# 1-Methylinosine

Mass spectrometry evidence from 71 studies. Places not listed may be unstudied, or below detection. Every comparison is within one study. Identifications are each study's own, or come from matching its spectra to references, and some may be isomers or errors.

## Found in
- blood plasma (Homo sapiens) | 13 studies
- blood serum (Mus musculus) | 10 studies
- blood serum (Homo sapiens) | 8 studies
- urine (Homo sapiens) | 3 studies
- liver (Mus musculus) | 3 studies
- blood plasma (Bos taurus) | 2 studies
- feces (Homo sapiens) | 2 studies
- breast milk (Homo sapiens) | 2 studies
- brain (Mus musculus) | 2 studies
- blood serum (Sus scrofa) | 2 studies
- coelomic fluid (Azumapecten farreri) | 1 study
- Malpighian tubules (Bombyx mori) | 1 study
- jejunum (Bos grunniens) | 1 study
- jejunum (Bos grunniens with Escherichia coli) | 1 study
- jejunum (Bos grunniens with Escherichia coli with Pediococcus pentosaceus) | 1 study
- blood plasma (Canis lupus familiaris) | 1 study
- antler tip mesenchyme (Cervus nippon) | 1 study
- blood plasma (Gallus gallus) | 1 study
- blood plasma (Gallus gallus with Mycoplasma synoviae) | 1 study
- blood serum (Gallus gallus) | 1 study
- liver (Gallus gallus) | 1 study
- colostrum (Homo sapiens) | 1 study
- HK-2 cells (Homo sapiens) | 1 study
- synovial fluid (Homo sapiens) | 1 study
- skin (Homo sapiens) | 1 study
- patient-derived xenograft tumor (Homo sapiens with Mus musculus) | 1 study
- breast tumor (Homo sapiens) | 1 study
- meconium (Homo sapiens) | 1 study
- colorectum (Homo sapiens) | 1 study
- pancreas (Homo sapiens) | 1 study
- Panc 10.05 cells (Homo sapiens) | 1 study
- ISE6 cells (Ixodes scapularis with Anaplasma phagocytophilum) | 1 study
- ISE6 cells (Ixodes scapularis with Borrelia burgdorferi) | 1 study
- ISE6 cells (Ixodes scapularis with Rickettsia buchneri) | 1 study
- anterior insular cortex (Macaca fascicularis) | 1 study
- parietal cortex (Macaca fascicularis) | 1 study
- primary visual cortex (Macaca fascicularis) | 1 study
- feces (Mus musculus) | 1 study
- feces (Mus musculus with Rhizopus microsporus) | 1 study
- hepatocellular carcinoma (Mus musculus) | 1 study
- colon (Mus musculus) | 1 study
- blood plasma (Mus musculus) | 1 study
- skeletal muscle (Mus musculus) | 1 study
- placenta (Mus musculus) | 1 study
- fetal serum (Mus musculus) | 1 study
- quadriceps muscle (Mus musculus) | 1 study
- blood serum (Ovis aries) | 1 study
- colon (Rattus norvegicus) | 1 study
- liver (Rattus norvegicus) | 1 study
- blood plasma (Rattus norvegicus) | 1 study
- cervix (Sus scrofa) | 1 study

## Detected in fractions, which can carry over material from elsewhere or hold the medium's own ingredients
- MSIE cells, culture medium (Mus musculus) | 1 study

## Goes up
- human EDTA blood plasma from adults in HLA-identical sibling stem cell transplant pairs; transplant recipients at acute GVHD onset vs healthy sibling donors: 1.9-fold (n=26)
- feces of female C57BL/6J mice; antibiotic treatment vs untreated: quantified only in antibiotics (n=8)

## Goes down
- mid-brain segment including basal ganglia of C57BL/6 mice; postnatal day 56 vs postnatal day 21, vehicle-treated: 1.7-fold (n=6)
- liver of C57BL/6 mice; postnatal day 56 vs postnatal day 21, vehicle-treated: 1.9-fold (n=6)